## Metabolites in blood serum of Simmental cows (Bos taurus), positive-mode HILIC LC-MS

Simmental cows underwent oestrus synchronization and artificial insemination, and serum was taken 28 days later. The cows included first-calf and older animals and had been given intraperitoneal L-arginine, L-citrulline or no amino acid, all pooled here. Arginine feeds nitric oxide production, and citrulline can be converted back into arginine, which is why both were tested for effects on fertility.

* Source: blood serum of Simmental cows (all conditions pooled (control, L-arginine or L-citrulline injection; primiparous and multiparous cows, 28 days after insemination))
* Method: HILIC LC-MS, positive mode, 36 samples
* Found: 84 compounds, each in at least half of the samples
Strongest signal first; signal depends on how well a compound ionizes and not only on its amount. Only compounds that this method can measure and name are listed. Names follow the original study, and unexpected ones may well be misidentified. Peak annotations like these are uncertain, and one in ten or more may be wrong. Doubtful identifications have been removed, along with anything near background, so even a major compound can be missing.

SM 34:1;O2; LPC 18:2; Betaine; PC 18:1_18:1; Creatine; Carnitine; LPC 18:1; PC 16:0_18:2; LPC 16:0; Glycerophosphocholine; Arginine; Creatinine; SM 18:1;O2/18:0; SM 18:1;O2/24:1; CAR 2:0; 1-Methylhistidine; Valine; LPC 17:0; SM 18:1;O2/18:1; LPC 15:0; LPC P-16:0; Cholesterol; Histidine; Nicotinamide; LPC 18:3.
ADMA; Pro-Leu; Phenylalanine; PC P-18:0/18:1; Pro-Hyp; CAR 3:0; 5-Aminovaleric acid betaine; Citrulline; Urea; CAR 4:0; PC O-16:0/18:1; Stachydrine; CAR 5:0; LPC 14:0; N6-Acetyllysine; LPC P-18:0; Glycocholic acid; Leucine; PC 18:0_22:6; PC 14:0_16:0; Trimethylamine N-oxide; Glutamine; Methionine; CAR 18:0; Arg-Gly.
DG 16:0_18:1; CAR 6:0; Cer 18:1;O2/20:0; Cytidine; 3-Hydroxyisovalerylcarnitine; Tyrosine; CAR 18:1; Arg-His; Sphingosine; CAR 16:0; Val-Pro; N-Acetylalanine; Urocanic acid; Glutarylcarnitine; 1-Methyladenosine; 2-Aminobutyric acid; LPC O-16:0; 5'-Methylthioadenosine; Arg-Ser; CAR 8:0; CAR 14:0; Anserine; N6,N6,N6-Trimethyllysine; Glutamic acid; Phosphocholine.
CAR 6:0-DC; 4-Acetamidobutanoic acid; Deoxycytidine; Arg-Leu; CAR 12:0; S1P d18:1; Arg-Val; CAR 18:2; 7-Methylguanosine.

Choline-containing lipids dominate the positive-mode ranking: sphingomyelin, phosphatidylcholines and lysophosphatidylcholines, alongside the osmolytes betaine and glycerophosphocholine. Creatine and carnitine are prominent, and a series of short- to long-chain acylcarnitines is detected. Arginine, citrulline and asymmetric dimethylarginine, all relevant to nitric oxide metabolism, are also detected.